Untargeted negative-mode metabolites in serum of sham-operated female Sprague-Dawley rats

This is serum from female Sprague-Dawley rats that had sham surgery. They are the intact-ovary controls in a study of ovariectomy-induced osteoporosis and its treatment with a flavonoid extract of Rhizoma Drynariae. Serum was extracted with cold methanol and analysed by reverse-phase liquid chromatography with high-resolution mass spectrometry in negative ion mode.

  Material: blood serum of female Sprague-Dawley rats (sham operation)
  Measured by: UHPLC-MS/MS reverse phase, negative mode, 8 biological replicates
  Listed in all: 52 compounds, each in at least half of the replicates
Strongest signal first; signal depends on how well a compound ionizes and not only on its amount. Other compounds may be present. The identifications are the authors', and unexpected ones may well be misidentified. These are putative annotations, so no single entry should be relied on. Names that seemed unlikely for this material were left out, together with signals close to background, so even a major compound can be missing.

  3-Hydroxybutyric acid
  Glutamic acid
  Tryptophan
  Phenylalanine
  Gluconic acid
  Glucuronic acid
  Malic acid
  Glutamine
  Aspartic acid
  Threonic acid
  Pyroglutamic acid
  Taurine
  cis-Aconitic acid
  Citrulline
  N-Acetylornithine
  Succinic acid
  Leucine
  1-Methylhistidine
  4-Acetamidobutanoic acid
  Pentadecanoic acid
  Pseudouridine
  Glycerol 2-phosphate
  Glycocholic acid
  S1P
  Hexadecanedioic acid
  3-Methyl-2-oxobutanoic acid
  Glycochenodeoxycholic acid
  Asparagine
  Benzoic acid
  N-Acetylaspartic acid
  Arginine
  Palmitic acid
  Pantothenic acid
  3-(3-Hydroxyphenyl)propanoic acid
  Cytidine
  Nonanoic acid
  Indolelactic acid
  Arachidonic acid
  Dodecanedioic acid
  Methionine sulfoxide
  N-Acetylglutamic acid
  Phenyllactic acid
  N-Acetylphenylalanine
  Hydroxyphenyllactic acid
  Caprylic acid
  Xanthosine
  Phenylpropanoic acid
  Adenine
  Xanthurenic acid
  Phenylacetylglutamine
  Genistein
  S-Adenosylhomocysteine

The list is led by the ketone body 3-hydroxybutyric acid and by common amino acids such as glutamate, tryptophan and phenylalanine, alongside TCA cycle intermediates (malate, cis-aconitate, succinate). Conjugated bile acids and several phenolic acids of gut microbial origin are also detected. The weak genistein signal is probably from soy in the diet.